# TG 66:14

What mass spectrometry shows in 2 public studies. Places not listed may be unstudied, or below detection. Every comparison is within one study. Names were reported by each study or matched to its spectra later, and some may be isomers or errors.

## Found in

- ovary (Mytilus edulis) — 1 study
- testis (Mytilus edulis) — 1 study
- ocean water column (microbial community) — 1 study